# Phospholipid species in Saccharomyces cerevisiae expressing CFAse targeted to the outer mitochondrial membrane compared with an empty-vector control

The bacterial enzyme CFAse adds a methylene group from S-adenosyl methionine across fatty acyl double bonds, which turns phospholipids into cyclopropane forms that are 14 Da heavier. Here an mCherry-tagged CFAse was anchored to the outer mitochondrial membrane with the N-terminal sequence of Tom70. Whole-cell phospholipids of these yeast cells were compared with those of cells carrying an empty vector. Targeting the enzyme to one organelle is the basis for following lipid movement between organelles by mass tagging.

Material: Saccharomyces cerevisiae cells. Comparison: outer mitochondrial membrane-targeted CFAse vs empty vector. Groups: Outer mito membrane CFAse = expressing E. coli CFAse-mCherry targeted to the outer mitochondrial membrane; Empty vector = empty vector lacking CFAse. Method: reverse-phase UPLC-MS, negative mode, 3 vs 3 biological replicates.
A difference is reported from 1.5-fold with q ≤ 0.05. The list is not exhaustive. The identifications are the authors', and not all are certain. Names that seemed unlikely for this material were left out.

Of 9 compounds tested, none was higher and 4 lower in “Outer mito membrane CFAse” than in “Empty vector”.

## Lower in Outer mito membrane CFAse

| Metabolite | Factor |
| --- | --- |
| PI 32:2 | 3.4-fold |
| PS 32:2 | 1.9-fold |
| PE 32:2 | 1.9-fold |
| PE 34:2 | 1.6-fold |

Every species that falls carries two double bonds (PI, PS and PE 32:2, PE 34:2), which is what cyclopropylation of the unmodified forms would predict. These decreases mark conversion into heavier cyclopropane species, not a loss of those lipids from the cell.